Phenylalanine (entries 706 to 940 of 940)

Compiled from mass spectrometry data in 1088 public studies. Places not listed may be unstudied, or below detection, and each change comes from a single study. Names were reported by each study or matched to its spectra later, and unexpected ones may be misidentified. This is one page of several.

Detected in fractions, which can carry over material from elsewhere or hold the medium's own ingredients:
- mammary epithelial organoids, culture medium (Mus musculus): 1 study
- mammary gland, culture medium (Mus musculus): 1 study
- adipocytes differentiated from stromal vascular cells, culture medium (Mus musculus): 1 study
- root, root exudates (Musa acuminata): 1 study
- cultured cells, culture medium (Myxococcus xanthus): 1 study
- root exudate (Oryza sativa): 1 study
- seawater, dissolved metabolites (Plexaura homomalla): 1 study
- seawater, dissolved metabolites (Porites astreoides): 1 study
- cultured cells, culture medium (Prochlorococcus marinus): 1 study
- cultured cells, culture medium (Proteus mirabilis): 1 study
- cultured cells, culture medium (Providencia stuartii): 1 study
- root, root exudate (Prunus persica): 1 study
- cultured cells, culture medium (Pseudarthrobacter oxydans): 1 study
- seawater, dissolved metabolites (Pseudodiploria strigosa): 1 study
- seawater, dissolved metabolites (Ramicrusta textilis): 1 study
- brain organoids, culture medium (Rattus norvegicus): 1 study
- hepatocytes, culture medium (Rattus norvegicus): 1 study
- cultured cells, culture medium (Rhizopus microsporus): 1 study
- cultured cells, culture medium (Saccharomyces cerevisiae with Weissella confusa): 1 study
- seawater, dissolved metabolites (Siderastrea siderea): 1 study
- cultured cells, culture medium (Staphylococcus aureus): 1 study
- cultured cells, culture medium (Staphylococcus epidermidis): 1 study
- cultured cells, culture medium (Staphylococcus saprophyticus): 1 study
- cultured cells, culture medium (Streptomyces sp. HU2014): 1 study
- cultured cells, culture medium (Synechococcus elongatus): 1 study
- cultured cells, culture medium (Thalassiosira pseudonana with Stenotrophomonas sp. SKA14): 1 study
- cultured cells, culture medium (Thalassiosira pseudonana with Polaribacter dokdonensis): 1 study
- cultured cells, culture medium (Trypanosoma congolense): 1 study
- culture medium (Trypanosoma congolense): 1 study
- cultured cells, culture medium (Weissella confusa): 1 study
- cultured cells, culture medium (microbial community): 1 study
- synthetic bacterial community culture, culture medium (microbial community): 1 study
- sponge-associated seawater, dissolved organic matter (microbial community with Agelas sp.): 1 study
- sponge-associated seawater, dissolved organic matter (microbial community with Iotrochota birotulata): 1 study
- sponge-associated seawater, dissolved organic matter (microbial community with Ircinia strobilina): 1 study
- sponge-associated seawater, dissolved organic matter (microbial community with Niphates digitalis): 1 study
- sponge-associated seawater, dissolved organic matter (microbial community with Verongula rigida): 1 study
- sponge-associated seawater, dissolved organic matter (microbial community with Xestospongia muta): 1 study
- gut microbiome culture, culture medium (microbial community): 1 study
- seawater, dissolved organic matter (microbial community with Pleuromamma xiphias): 1 study
- in vitro gut fermenter, ascending colon compartment, culture medium (microbial community): 1 study
- in vitro gut fermenter, transverse colon compartment, culture medium (microbial community): 1 study
- seawater, dissolved metabolites (microbial community): 1 study
- biological soil crust, soil water (microbial community): 1 study
- anaerobic digester, supernatant (microbial community): 1 study

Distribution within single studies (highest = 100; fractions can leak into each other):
- Capsicum annuum: placenta 100, pericarp 55, seed 43, fruit stalk 10, down to calyx 10
- Vitex negundo: flower 100, stem 83, leaf 24
- Homo sapiens: in vitro gut fermenter, ascending colon compartment culture medium 100, in vitro gut fermenter, transverse colon compartment culture medium 69, feces 26, in vitro gut fermenter, descending colon compartment culture medium 5

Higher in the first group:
- 786-O ccRCC cells vs non-tumour HEK-293 cells, in conditioned medium of human 786-O clear cell renal carcinoma cells vs conditioned medium of human HEK-293 cells: 2.2x (n=8)
- Fusarium graminearum co-culture 24 h vs 0 h, in anthers of Triticum aestivum plants at flowering: 3.2x (n=3)
- adenine-induced chronic kidney disease (0.2% adenine diet, 6 weeks) vs normal diet, in blood plasma of adult female C57BL/6 mice: 2.1x (n=6)
- 50 g whey protein vs water drink, 60 min after drinking, in blood plasma of overweight women with prediabetes: 2x (n=24)
- 50 g whey protein vs water drink, 120 min after drinking, in blood plasma of overweight women with prediabetes: 2x (n=23)
- 60 min after 50 g whey protein vs fasted baseline, in blood plasma of overweight women with prediabetes: 1.9x (n=24)
- ApcMin/+ vs wild type, both on a high-fat diet, in blood serum of male mice on a 60% high-fat diet: 2.7x (n=6)
- maturation stage (about 175-180 days) vs expansion stage (115 days), in bulbils of field-grown Tiegun yam (Dioscorea polystachya): 3x (n=6)
- 200 µM resveratrol (4 h) vs untreated, in myotubes differentiated in culture from mouse C2C12 myoblasts: 1.5x (n=3)
- light (14 h light/10 h dark, 40 days) vs continuous darkness, in seedling-derived callus of Rhododendron bailiense: 3.5x (n=6)
- SARS-CoV-2 (24 h) vs mock, in human Calu-3 lung adenocarcinoma cells: 1.5x (n=4)
- high-fat diet vs normal chow, both under normal light/dark cycle, in cecal contents of male C57BL/6J mice: 2.6x (n=6)
- salinity 60 PSU vs 35 PSU (27 h osmotic stress vs control), in cells of the diatom Skeletonema costatum RCC75 from batch cultures: 8x (n=4)
- tmRNA (ssrA) deletion vs wild type, in Aeromonas veronii C4 cells: 2x (n=6)
- ssrA (tmRNA) deletion vs wild type, in Aeromonas veronii C4 cells: 1.8x (n=6)
- sertraline 4900 µg/L (24 h) vs DMSO solvent control, in cultured cells of the green microalga Raphidocelis subcapitata: 2.2x (n=4)
- Scytosiphon lomentaria polysaccharides vs untreated, in Vibrio harveyi cells: 1.7x (n=6)
- 1 mM L-asparagine vs unsupplemented, both ASN2 deletion, in Candida glabrata cells cultured in DMEM for 3 h: 1.9x (n=6)
- nitrogen stress vs nutrient replete, in cultured cells of the coccolithophore Gephyrocapsa oceanica RCC1303: 2.2x (n=3)
- human serum vs RPMI medium, in Staphylococcus aureus strain BPH2947 cells: 1.8x (n=6)
- pooled human serum vs RPMI medium (2 h), in cells of the clinical Escherichia coli isolate MS14384: 2.2x (n=6)
- pooled human serum vs RPMI 1640 medium, in cells of Streptococcus pyogenes strain SP444 (M4): 2.1x (n=6)
- 60 PSU vs 35 PSU salinity (24 h), in cells of Thalassiosira pseudonana CCMP 1335 cultures: 4.3x (n=5)
- 60 PSU vs 35 PSU salinity (24 h), in cells of Phaeodactylum tricornutum CCMP 2561 cultures: 3x (n=4)
- 60 PSU vs 35 PSU salinity (96 h), in cells of Phaeodactylum tricornutum CCMP 2561 cultures: 1.5x (n=5)
- 50 PSU vs 35 PSU salinity (24 h), in cells of Skeletonema marinoi RCC 75 cultures: 5.9x (n=5)
- toluene vapour pre-exposure plus 0.1% toluene shock (60 min) vs no toluene, in efflux pump mutants, in Pseudomonas putida DOT-T1E efflux pump mutant cells (DOT-T1E-PS28 and DOT-T1E-18, pooled) grown in LB medium: 1.6x (n=8)
- xylose vs glucose as carbon source, in Escherichia coli K-12 cells grown in shake flasks: 1.8x (n=3)
- stationary phase (1 d) vs exponential phase, on glucose, in Escherichia coli K-12 cells grown in shake flasks: 14x (n=3)
- stationary phase (3 d) vs exponential phase, on glucose, in Escherichia coli K-12 cells grown in shake flasks: 19x (n=3)
- old vs young cells, both in control medium for 3 days, in cells of the diatom Coscinodiscus radiatus RCC 7277 (intracellular metabolites): 1.9x (n=5)
- UV-B for 0.5 h vs control light at 0.5 h, in Mesotaenium endlicherianum SAG 12.97 cells grown on solid medium: 1.7x (n=3)
- UV-B for 1 h vs control light at 1 h, in Mesotaenium endlicherianum SAG 12.97 cells grown on solid medium: 2.6x (n=3)
- UV-B for 2 h vs control light at 2 h, in Mesotaenium endlicherianum SAG 12.97 cells grown on solid medium: 2.3x (n=3)
- UV-B for 3 h vs control light at 3 h, in Mesotaenium endlicherianum SAG 12.97 cells grown on solid medium: 1.9x (n=3); this study has 3 more such comparisons
- definitive endoderm vs pluripotent stem cells, wild type, in definitive endoderm cells differentiated from human pluripotent stem cells vs human pluripotent stem cells: 2.5x (n=8)
- 50 vs 30 days after pollination, in embryos of developing Juglans mandshurica fruit: 5.1x (n=3)
- ketogenic diet vs control purified diet, in feces of mice: 2x (n=5)
- DSS-induced colitis vs untreated control, in feces of adult C57BL/6J mice: 10x (n=8)
- high-fat diet vs control diet, in feces of mice: 5.7x (n=3)
- bacteria plus yeasts vs yeasts alone, at 4 weeks, in feces of gnotobiotic C57BL/6J mice: 2.3x (n=3)
- antibiotic cocktail (3 days) vs untreated, in faeces of 8-week-old male C57BL/6 mice: 2.4x (n=38)
- inflammatory bowel disease vs healthy controls, in human feces: 2.5x (n=43)
- subarachnoid hemorrhage vs sham (24 h), in colon feces of adult male C57BL/6J mice: 1.5x (n=7)
- 96 h vs 0 h of Lactococcus lactis milk fermentation, in cow milk fermented by Lactococcus lactis kefir isolates: 1.9x (n=11)
- fermentation day 5 vs day 0, in Huang Suan fermented vegetable made from young rapeseed pods and Allium chrysanthum: 2.6x (n=3)
- fermentation day 10 vs day 0, in Huang Suan fermented vegetable made from young rapeseed pods and Allium chrysanthum: 3.6x (n=3)
- fermentation day 15 vs day 0, in Huang Suan fermented vegetable made from young rapeseed pods and Allium chrysanthum: 3.4x (n=3)
- fermentation day 20 vs day 0, in Huang Suan fermented vegetable made from young rapeseed pods and Allium chrysanthum: 3.1x (n=3)
- white vs full red stage, FaCMT3 mutant fruit, in fruit of cultivated strawberry (Fragaria x ananassa 'Benihoppe'): 3.2x (n=6)
- 280 vs 0 kg N/ha applied nitrogen, ADAS Rosemaund 2015, in groats of field-grown oat (Avena sativa) cultivars Balado, Gerald, Mascani and Tardis: 1.5x (n=12)
- hyperandrogenic PCOS vs normo-androgenic PCOS, in granulosa cells from human ovarian follicles collected at oocyte retrieval: 2.1x (n=13)
- late morning (11:00 h) vs predawn (03:00 h), in top 5 mm of a hot spring chlorophototrophic microbial mat (Mushroom Spring, Yellowstone): 1.6x (n=3)
- 10 mM phenylalanine (24 h) vs normal medium, in rat INS-1 pancreatic beta-cells: 130x (n=6)
- hyperosmotic 480 mOsm vs 280 mOsm control (24 h), in human IOBA-NHC conjunctival epithelial cells: 2.1x (n=5)
- 12 h kefir fermentation vs unfermented milk (0 h), in whey of UHT cow milk fermented with kefir grains at 25 °C: 2.1x (n=4)
- PEG-6000 osmotic stress (48 h) vs before treatment, in leaves of Zea mays B73 seedlings: 2.7x (n=3)
- PEG-6000 osmotic stress (96 h) vs before treatment, in leaves of Zea mays B73 seedlings: 2.8x (n=3)
- virulent Psm ES4326 vs mock infiltration (48 h), local leaves, in infiltrated local rosette leaves of 4-5-week-old Arabidopsis thaliana Col-0 plants: 3.4x (n=6)
- Wusu vs Shihezi origin, in leaves of Salix songarica: 4.8x (n=3)
- stepwise salt acclimation to 25 mM NaCl vs no salt, in rosette leaves of soil-grown Arabidopsis thaliana Col-0 plants: 1.9x (n=6)
- stepwise salt acclimation to 75 mM NaCl vs no salt, in rosette leaves of soil-grown Arabidopsis thaliana Col-0 plants: 3.6x (n=6)
- stepwise acclimation to 25 mM NaCl vs no added salt, in rosette leaves of soil-grown Arabidopsis thaliana Col-0 plants: 1.5x (n=6)
- stepwise acclimation to 50 mM NaCl vs no added salt, in rosette leaves of soil-grown Arabidopsis thaliana Col-0 plants: 1.8x (n=6)
- stepwise acclimation to 75 mM NaCl vs no added salt, in rosette leaves of soil-grown Arabidopsis thaliana Col-0 plants: 2.9x (n=6)
- ethylene via ethephon (72 h) vs water control, in leaves of 1-month-old soybean (Glycine max cv. Daewon) plants: 1.7x (n=4)
- P. syringae DC3000 vs mock (72 h), wild type Col-0, in leaves of 5-week-old Arabidopsis thaliana plants (Col-0 background): 4.2x (n=4)
- P. syringae DC3000 vs mock (72 h), med16 mutant, in leaves of 5-week-old Arabidopsis thaliana plants (Col-0 background): 4.1x (n=4)
- P. syringae DC3000 vs mock (24 h), med18 mutant, in leaves of 5-week-old Arabidopsis thaliana plants (Col-0 background): 1.7x (n=4)
- P. syringae DC3000 vs mock (72 h), med18 mutant, in leaves of 5-week-old Arabidopsis thaliana plants (Col-0 background): 3.2x (n=4); this study has 7 more such comparisons
- embryonic day 19.5 vs 15.5, in liver of mouse embryos in late gestation: 1.6x (n=6)
- intermittent fasting vs control, in liver tissue of mice with MAFLD-associated hepatocellular carcinoma: 1.7x (n=5)
- complete medium vs medium lacking essential amino acids (6 h), in primary mammary epithelial cells of dairy cows (Bos taurus) expanded in culture: 4x (n=6)
- phenylalanine added vs no essential amino acids (6 h), in primary mammary epithelial cells of dairy cows (Bos taurus) expanded in culture: 24x (n=6)
- residual vs tumor, in spent culture medium of 3D organoids grown from primary mammary epithelial cells of TetO-cMYC/TetO-Neu/MMTV-rtTA mice: 2.3x (n=4)
- yogurt (fermented) vs non-fermented milk, in lyophilized dairy products made from cow's milk: 3.6x (n=5)
- MMD knockout vs non-targeting control, in human OVCAR-8 ovarian carcinoma cells: 1.5x (n=3)
- GABA during elicitation vs no GABA, both M1-polarized for 12 h, in thioglycolate-elicited peritoneal macrophages of mice, adherence-purified in culture: 1.6x (n=6)
- Paris polyphylla var. chinensis vs var. yunnanensis, in rhizomes of 4-year-old field-grown Paris polyphylla var. chinensis plants vs rhizomes of 4-year-old field-grown Paris polyphylla var. yunnanensis plants: 7.2x (n=10)
- low-rate biogas slurry (250 m3/ha/yr) vs untreated, in rhizosphere soil of poplar plantations: 1.5x (n=3)
- Ralstonia solanacearum inoculated vs uninoculated, both at 35 °C, in rhizosphere soil of tomato (Solanum lycopersicum) plants: 3.4x (n=6)
- 35 °C vs 25 °C, both inoculated with Ralstonia solanacearum, in rhizosphere soil of tomato (Solanum lycopersicum) plants: 3x (n=6)
- apple orchard intercropping at Lijiang vs soybean–safflower rotation at Chenghai, in rhizosphere soil of flowering safflower (Carthamus tinctorius) in field plots in Yunnan: 3.9x (n=6)
- fourth vs first sampling (60 days later), monocropping, in roots of Paeonia lactiflora (white peony) plants: 1.6x (n=3)
- 200 mM NaCl vs water (1 day), in roots of Cucurbita pepo cv. Xinhu 105 seedlings: 1.7x (n=3)
- 6 days of water withholding vs well watered, wild type, in roots of 4-week-old soil-grown Arabidopsis thaliana plants: 1.8x (n=5)
- NaCl stress (4 days) vs no salt, in roots of hydroponically grown peanut (Arachis hypogaea cv. Luhua 14) seedlings: 1.6x (n=6)
- 7 d drought vs well watered, cultivar Ganon 3, in roots of alfalfa (Medicago sativa) seedlings: 1.6x (n=6)
- high light vs control light, 3 h, in leaf rosettes of soil-grown Arabidopsis thaliana Columbia plants: 8.4x (n=3)
- high light vs control light, 24 h, in leaf rosettes of soil-grown Arabidopsis thaliana Columbia plants: 8.4x (n=3)
- high light vs control light, 48 h, in leaf rosettes of soil-grown Arabidopsis thaliana Columbia plants: 8.2x (n=3)
- lactating cows vs growing heifers, normal period, in rumen fluid of lactating Holstein cows vs rumen fluid of Holstein growing heifers: 2.5x (n=6)
- Gorgonia ventalina exudates vs seawater incubated without organisms, in dissolved metabolites solid-phase extracted from 0.2 µm-filtered Caribbean seawater after 8 h incubation in tanks: 5.8x (n=3)
- Ramicrusta textilis exudates vs seawater incubated without organisms, in dissolved metabolites solid-phase extracted from 0.2 µm-filtered Caribbean seawater after 8 h incubation in tanks: 2.6x (n=3)
- 42 vs 28 days after flowering, cv. Nongken 58, in developing grains of Oryza sativa japonica cv. Nongken 58: 1.8x (n=4)
- japonica cv. Nipponbare vs indica cv. 9311, both at 14 days after flowering, in developing grains of Oryza sativa japonica cv. Nipponbare vs developing grains of Oryza sativa indica cv. 9311: 2.8x (n=4)
- 27 h vs 15 h imbibition, Col seeds, in non-dormant imbibed seeds of Arabidopsis thaliana: 1.8x (n=3)
- heat 45 °C for 5 h vs unstressed control, in whole 11-day-old Arabidopsis thaliana Col-0 seedlings grown on agar plates: 16x (n=3)
- primed heat (38 °C then 45 °C) vs unstressed control, in whole 11-day-old Arabidopsis thaliana Col-0 seedlings grown on agar plates: 26x (n=3)
- water deficit (2 h air desiccation) vs unstressed control, in whole 11-day-old Arabidopsis thaliana Col-0 seedlings grown on agar plates: 4.1x (n=3)
- 2-day recovery after heat vs unstressed control, in whole 11-day-old Arabidopsis thaliana Col-0 seedlings grown on agar plates: 6.1x (n=3)
- gonadotropin-treated idiopathic hypogonadotropic hypogonadism vs healthy, in seminal plasma of men: 1.9x (n=13)
- deoxynivalenol vs water mock at 24 h, cultivar Remus, in treated spikelets with rachis from flowering ears of Triticum aestivum: 1.9x (n=5)
- deoxynivalenol vs water mock at 48 h, cultivar Remus, in treated spikelets with rachis from flowering ears of Triticum aestivum: 2.7x (n=5)
- deoxynivalenol vs water mock at 96 h, cultivar Remus, in treated spikelets with rachis from flowering ears of Triticum aestivum: 2.1x (n=5)
- deoxynivalenol vs water mock at 24 h, parent line CM, in treated spikelets with rachis from flowering ears of Triticum aestivum: 2.1x (n=5); this study has 15 more such comparisons
- 120 d storage at 12 °C vs at harvest, in taproots of greenhouse-grown sugarbeet (Beta vulgaris) plants: 2.3x (n=6)
- storage at 12 °C vs 5 °C, both for 40 d, in taproots of greenhouse-grown sugarbeet (Beta vulgaris) plants: 2.1x (n=6)
- storage at 12 °C vs 5 °C, both for 120 d, in taproots of greenhouse-grown sugarbeet (Beta vulgaris) plants: 1.8x (n=6)
- sonication 30 min at 20 °C vs no sonication, in tempe made from Glycine max soybeans fermented with a Rhizopus starter: 1.7x (n=3)
- CE3130 scion vs CE3027 scion, both on CE3027 rootstock, in tubers of greenhouse-grown diploid potato lines: 1.7x (n=5)

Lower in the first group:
- Newcastle disease virus infection (MOI 3, 24 h) vs mock, in human A549 lung carcinoma cells: 1.6x (n=5)
- axenic amastigotes vs promastigotes, both in exponential phase, in axenic amastigotes of Leishmania lainsoni EGFP clone vs promastigotes of Leishmania lainsoni EGFP clone: 2.2x (n=4)
- 12 °C vs 18 °C, both under natural long day, in ripe berries of blackcurrant (Ribes nigrum cv. Narve Viking): 1.8x (n=4)
- A. muciniphila and L. johnsonii extracellular vesicles vs none, both with ochratoxin A, in blood serum of male C57BL/6 mice: 2.2x (n=6)
- ketogenic diet vs control purified diet, at baseline (0 h), in blood serum of mice: 1.6x (n=5)
- Envigo (hyperparasitemia-susceptible) vs Jackson (resistant) vendor mice, in cecal content of 7-week-old female C57BL/6 mice: 1.6x (n=6)
- ASN2 deletion vs wild type, in Candida glabrata cells cultured in DMEM for 3 h: 2.5x (n=6)
- tylosin-selected macrolide-resistant strain vs sensitive parent strain, in Streptococcus suis ATCC 700794 cells grown in Todd-Hewitt broth to exponential phase: 1.6x (n=6)
- adapted citZ mutant vs initial transformant, both carrying pD4-19, in Staphylococcus aureus RN4220 cells grown 5 h in basic medium: 1.7x (n=3)
- Marinobacter sp. CS1 filtrate vs control medium, old cells, in cells of the diatom Coscinodiscus radiatus RCC 7277 (intracellular metabolites): 1.6x (n=5)
- 60 min nitrogen starvation vs before starvation, in wild-type Schizosaccharomyces pombe 972 h- cells grown in EMM2 medium: 2.6x (n=3)
- patA deletion vs wild type, in Mycolicibacterium smegmatis mc2 155 cells grown to mid-log phase in 7H9 medium: 1.5x (n=6)
- 22-24 h vs 4-6 h after laying, dsGFP control embryos, in embryos laid by blood-fed Anopheles gambiae females: 1.8x (n=3)
- control purified diet vs chow, in feces of mice: 3.4x (n=5)
- hypoxic-ischemic brain damage vs sham surgery, both given saline, in colonic and rectal feces of neonatal Wistar rats: 1.7x (n=6)
- sodium butyrate vs saline for 2 weeks, both after hypoxic-ischemic brain damage, in colonic and rectal feces of neonatal Wistar rats: 2.1x (n=6)
- wild vs captive red deer, in feces of Gansu red deer (Cervus elaphus kansuensis): 1.8x (n=6)
- 72 h vs 0 h of medium conditioning by cells, in culture medium of human HepG2 cells: 18x (n=3, technical repeats)
- 2.5 mM metformin vs untreated (24 h), both in 5 mM glucose, in human HepG2 hepatocellular carcinoma cells: 1.5x (n=6)
- 2.5 mM metformin vs untreated (48 h), both in 5 mM glucose, in human HepG2 hepatocellular carcinoma cells: 2.7x (n=6)
- colonized with full BeeCom vs microbiota-deprived, in hindguts of gnotobiotic Apis mellifera carnica worker bees: 1.9x (n=10)
- unilateral ischemia-reperfusion vs sham surgery (day 10), in kidney of adult male C57BL/6 mice: 1.5x (n=4)
- L4 larvae (from dolphin) vs L3 larvae (from hake), in whole larvae of the parasitic nematode Anisakis simplex: 2.3x (n=4)
- low potassium (2 weeks) vs normal potassium, barren-tolerant ecotype GS2, in leaves of wild soybean (Glycine soja) seedlings: 1.9x (n=4)
- ecotype GS2 vs ecotype GS1, both under low potassium stress, in leaves of wild soybean (Glycine soja) seedlings: 6.3x (n=4)
- 48 h re-watering vs 96 h PEG-6000 osmotic stress, in leaves of Zea mays B73 seedlings: 4.4x (n=3)
- esca scorched leaves vs healthy vines, in leaves of field-grown Vitis vinifera 'Malvasia Fina' vines: 3.2x (n=6)
- esca scorched vs chlorotic leaves, in leaves of field-grown Vitis vinifera 'Malvasia Fina' vines: 2.2x (n=6)
- enolase (los2) mutant vs wild type, in mature rosette leaves of 35-day-old Arabidopsis thaliana Col-0 plants grown in short days: 7.8x (n=6)
- P. infestans 96 hpi vs before inoculation, susceptible cultivar Favorita, in leaves of potato (Solanum tuberosum) plantlets: 2.2x (n=6)
- P. infestans 96 hpi vs before inoculation, resistant cultivar Ziyun No.1, in leaves of potato (Solanum tuberosum) plantlets: 1.9x (n=6)
- rhamnolipid Rh-Est-C12 vs mock spray, both inoculated with Z. tritici, 5 days after treatment, in third leaves of Triticum aestivum cv. Alixan plants: 3.2x (n=9)
- med25 mutant vs wild type, both 72 h after P. syringae infection, in leaves of 5-week-old Arabidopsis thaliana plants (Col-0 background): 1.6x (n=4)
- 5 days of storage at 7 °C vs just after cutting, fast-browning cultivar, in fresh-cut leaf midribs of iceberg lettuce (Lactuca sativa): 3.5x (n=5)
- 5 days of storage at 7 °C vs just after cutting, slow-browning cultivar, in fresh-cut leaf midribs of iceberg lettuce (Lactuca sativa): 2.6x (n=4)
- tumor (oncogenes induced) vs normal (never induced), in spent culture medium of 3D organoids grown from primary mammary epithelial cells of TetO-cMYC/TetO-Neu/MMTV-rtTA mice: 2.7x (n=4)
- pollinated vs unpollinated, 2 days after anthesis, wild type, in ovaries of Solanum lycopersicum cv. Micro-Tom plants: 2.6x (n=6)
- pollinated vs unpollinated, 4 days after anthesis, wild type, in ovaries of Solanum lycopersicum cv. Micro-Tom plants: 8.5x (n=6)
- procera mutant vs wild type, unpollinated, 2 days after anthesis, in ovaries of Solanum lycopersicum cv. Micro-Tom plants: 3.2x (n=6)
- procera mutant vs wild type, unpollinated, 4 days after anthesis, in ovaries of Solanum lycopersicum cv. Micro-Tom plants: 6.6x (n=6)
- FACS sorting vs directly pelleted, in thioglycollate-elicited peritoneal macrophages of 12-week-old C57BL/6 mice: 1.6x (n=5)
- amphotericin B-resistant line B vs parental wild type, in cultured Leishmania mexicana M379 promastigotes: 1.8x (n=4)
- amphotericin B-resistant line D vs parental wild type, in cultured Leishmania mexicana M379 promastigotes: 1.7x (n=4)
- ISC1 strains vs Core Group strains, in cultured Leishmania donovani promastigotes (stationary phase) cloned from clinical isolates: 1.8x (n=4)
- colonized by wild-type Trichoderma virens vs uninoculated, in roots of 5-day-old hydroponically grown Zea mays seedlings: 2.1x (n=10)
- 1 d rewatering after drought vs drought, cultivar Ganon 3, in roots of alfalfa (Medicago sativa) seedlings: 1.6x (n=6)
- 5 d rewatering after drought vs drought, cultivar WL168, in roots of alfalfa (Medicago sativa) seedlings: 1.6x (n=6)
- PpPEPC1b overexpression vs wild type, both under low phosphate, in root exudates of hydroponically grown Oryza sativa Zhonghua 11 plants: 2.8x (n=3)
- L. salivarius KS1018 1.5 × 10^9 CFU/day (56 days) vs no probiotic, in rumen fluid of male Hu lambs: 1.6x (n=7)
- 14 vs 7 days after flowering, cv. 9311, in developing grains of Oryza sativa indica cv. 9311: 3.9x (n=4)
- 14 vs 7 days after flowering, cv. Qingfengai, in developing grains of Oryza sativa indica cv. Qingfengai: 3x (n=4)
- arr1,10,12 triple mutant vs wild type, without NaCl, in whole 11-day-old Arabidopsis thaliana seedlings grown on agar plates: 7.6x (n=3)
- 75 mM NaCl from germination vs no salt, in shoots of soil-grown Lotus japonicus Gifu plants at 28 days: 1.6x (n=4)
- 15 days vs 0 days of fermentation, in Changsha stinky tofu fermentation brine: 2.5x (n=6)
- 30 days vs 0 days of fermentation, in Changsha stinky tofu fermentation brine: 4.2x (n=6)
- 45 days vs 0 days of fermentation, in Changsha stinky tofu fermentation brine: 4.3x (n=6)
- 60 days vs 0 days of fermentation, in Changsha stinky tofu fermentation brine: 8.3x (n=6)
- sonication 15 min at 20 °C vs no sonication, in tempe made from Glycine max soybeans fermented with a Rhizopus starter: 1.6x (n=3)
- 120 vs 90 days after planting, in tubers of 'Tiegun' yam (Dioscorea polystachya): 2.6x (n=6)
- 150 vs 90 days after planting, in tubers of 'Tiegun' yam (Dioscorea polystachya): 3.6x (n=6)
- 1 µM coronatine from day 23 vs untreated, harvested on day 27, in whole plants of Lemna paucicostata (Lemna aequinoctialis) grown in liquid half-strength MS medium: 1.6x (n=4)

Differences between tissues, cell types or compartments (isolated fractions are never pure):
- calyx vs pericarp, in Capsicum annuum: 5x lower (n=3)
- colonic vs duodenal contents, control mice, in Mus musculus: 1.9x lower (n=6)
- flower vs leaf, in Vitex negundo: 4.2x higher (n=3)
- gonadal vs inguinal white adipose tissue, in Mus musculus: 2.9x lower (n=10)
- ileal vs duodenal Peyer's patches, in Camelus bactrianus mucus: 14x higher (n=6)
- descending colon vs ascending colon compartment, in culture supernatant from the descending colon compartment of a SHIME in vitro gut fermenter inoculated with human feces vs culture supernatant from the ascending colon compartment of a SHIME in vitro gut fermenter inoculated with human feces: 20x lower (n=26)
- liver vs dorsal skin, both after ethanol alone, in Mus musculus: 1.6x lower (n=3)
- phloem vs cambium, in Populus tremula: 2.1x lower (n=5)
- placenta vs pericarp, in Capsicum annuum: 1.6x higher (n=3)
- root tip vs leaf, control plants, in Solanum lycopersicum: 2x lower (n=6)
- below 1000 m vs upper 150 m, in particulate matter (>0.7 µm) collected on GF/F filters from western Atlantic Ocean seawater: 6.7x lower (n=9)
- below 1000 m vs upper 150 m, in particulate matter (0.2–0.7 µm) collected on 0.2 µm Omnipore filters after GF/F filtration of western Atlantic Ocean seawater: 3.3x lower (n=15)
- 175–930 m vs upper 150 m, in particulate matter (>0.7 µm) collected on GF/F filters from western Atlantic Ocean seawater: 3.4x lower (n=19)
- 175–930 m vs upper 150 m, in particulate matter (0.2–0.7 µm) collected on 0.2 µm Omnipore filters after GF/F filtration of western Atlantic Ocean seawater: 3.8x lower (n=18)
- stem vs leaf, in Vitex negundo: 3.1x higher (n=3)